Title: Negative-mode hippocampal metabolites in unstressed, chronically stressed and flavonoid-treated stressed mice

Male C57BL/6J mice were either left unstressed or subjected to four weeks of chronic unpredictable mild stress, a standard rodent model of depression-like behaviour. Stressed mice also received a daily oral dose of either saline or a flavonoid-rich fraction from the seeds of Cuscuta chinensis (Semen Cuscutae) at 120 mg/kg. This fraction contains glycosides of kaempferol, quercetin and isorhamnetin. Hippocampal extracts were profiled by untargeted LC-MS in negative ion mode.

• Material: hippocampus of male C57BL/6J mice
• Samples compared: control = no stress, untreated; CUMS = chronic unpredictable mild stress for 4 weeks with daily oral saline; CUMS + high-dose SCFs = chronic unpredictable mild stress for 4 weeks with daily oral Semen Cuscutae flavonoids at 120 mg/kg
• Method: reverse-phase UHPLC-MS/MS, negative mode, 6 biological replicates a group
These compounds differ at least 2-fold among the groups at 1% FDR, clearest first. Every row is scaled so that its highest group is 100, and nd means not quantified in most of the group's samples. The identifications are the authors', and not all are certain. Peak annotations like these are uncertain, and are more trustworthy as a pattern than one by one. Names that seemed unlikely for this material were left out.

• UDP-N-acetylgalactosamine | control = 100, CUMS = 43, CUMS + high-dose SCFs = 34
• GDP | control = 100, CUMS = 27, CUMS + high-dose SCFs = 52
• Uric acid | control = 42, CUMS = 70, CUMS + high-dose SCFs = 100
• Arachidic acid | control = 33, CUMS = 100, CUMS + high-dose SCFs = 35
• Xanthosine | control = 44, CUMS = 100, CUMS + high-dose SCFs = 94
• LPE 18:2 | control = 42, CUMS = 100, CUMS + high-dose SCFs = 54
• Uridine | control = 100, CUMS = 42, CUMS + high-dose SCFs = 41
• Stearic acid | control = 48, CUMS = 100, CUMS + high-dose SCFs = 56
• N-Acetylaspartic acid | control = 100, CUMS = 46, CUMS + high-dose SCFs = 38
• AMP | control = 47, CUMS = 100, CUMS + high-dose SCFs = 80
• Ascorbic acid | control = 100, CUMS = 67, CUMS + high-dose SCFs = 44
• LPC 14:0 | control = 44, CUMS = 100, CUMS + high-dose SCFs = 90
• 5-Hydroxyindoleacetic acid | control = 100, CUMS = 47, CUMS + high-dose SCFs = 40
• Indoxyl sulfate | control = 68, CUMS = 49, CUMS + high-dose SCFs = 100

UDP-N-acetylgalactosamine, GDP, uridine, N-acetylaspartate and the serotonin metabolite 5-hydroxyindoleacetic acid are all highest in unstressed mice and lower in both stressed groups. Saturated free fatty acids such as stearic and arachidic acid peak in stressed mice given saline and fall back with the flavonoid treatment. Indoxyl sulfate, a tryptophan product of gut bacteria, is highest in the treated mice.